## Small molecules in leaves of one-month-old soybean (Glycine max) plants

Leaves of one-month-old soybean plants (cultivar Daewon), sprayed with water as a control and harvested three days later, were oven-dried, extracted in aqueous methanol and profiled by reverse-phase liquid chromatography–mass spectrometry in positive ion mode. Compounds were annotated by matching accurate mass and, where available, fragment spectra against spectral libraries, so many names are tentative.

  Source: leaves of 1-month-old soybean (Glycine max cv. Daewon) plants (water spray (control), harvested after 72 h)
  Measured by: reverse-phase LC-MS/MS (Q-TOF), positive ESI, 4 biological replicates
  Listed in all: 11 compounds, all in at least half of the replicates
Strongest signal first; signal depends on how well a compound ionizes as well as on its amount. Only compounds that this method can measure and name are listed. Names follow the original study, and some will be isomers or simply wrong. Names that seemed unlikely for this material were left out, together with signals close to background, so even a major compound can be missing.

6''-Malonylgenistin; Daidzein; Trigonelline; Soyasaponin III; 6''-O-Malonyldaidzin; DGDG 18:3_18:3; Formononetin; Phenylalanine; Arginine.
13-OxoODE; Soyacerebroside I.

The most intense signals include isoflavones typical of soybean, both malonylated glucosides of genistein and daidzein and the aglycones daidzein and formononetin, together with soyasaponin III and the alkaloid trigonelline. A chloroplast galactolipid, DGDG 18:3_18:3, is also prominent. The leaves were dried at 80 °C before extraction, which can alter heat-labile conjugates such as malonyl glucosides.